# Leaf metabolites of two wild soybean (Glycine soja) ecotypes under normal potassium

Two wild soybean ecotypes, the barren-tolerant GS2 and the comparison ecotype GS1, were grown with a normal potassium supply. Seedling leaves were profiled by GC-MS after methoximation and silylation to identify baseline metabolic differences between the genotypes that might relate to tolerance of potassium-poor soils.

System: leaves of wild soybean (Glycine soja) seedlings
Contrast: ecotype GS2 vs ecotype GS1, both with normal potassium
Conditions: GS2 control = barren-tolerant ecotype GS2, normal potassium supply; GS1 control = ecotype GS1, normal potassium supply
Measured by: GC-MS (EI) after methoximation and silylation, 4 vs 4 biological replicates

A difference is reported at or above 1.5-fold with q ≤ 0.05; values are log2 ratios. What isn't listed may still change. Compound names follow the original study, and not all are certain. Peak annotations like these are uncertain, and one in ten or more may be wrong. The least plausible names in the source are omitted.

Of 64 compounds tested, 6 were higher and 9 lower in “GS2 control” than in “GS1 control”.

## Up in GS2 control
Phytol  +1.7, 4/4 agree
Glycine  +1.2, 4/4 agree
Salicylic acid  +1.1, 4/4 agree
Allantoic acid  +0.9, 4/4 agree
4-Hydroxybenzoic acid  +0.8, 4/4 agree
Galactinol  +0.7, 4/4 agree

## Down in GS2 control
2-Oxoglutaric acid  -1.9, 4/4 agree
Asparagine  -1.9, 4/4 agree
Glutamic acid  -1.3, 4/4 agree
Glucose 6-phosphate  -1.3, 4/4 agree
Aspartic acid  -0.9, 4/4 agree
Phosphate  -0.9, 4/4 agree
Shikimic acid  -0.8, 4/4 agree
Pyroglutamic acid  -0.7, 4/4 agree
Glycerol 1-phosphate  -0.6, 4/4 agree

GS2 leaves hold less asparagine, glutamic acid, aspartic acid and 2-oxoglutaric acid, pointing to smaller pools of these amino acids and their carbon skeleton, although glycine is higher. Salicylic acid, 4-hydroxybenzoic acid, galactinol and phytol are higher in GS2. Because the two ecotypes are distinct wild accessions, differences reflect their whole genetic background and not a single trait.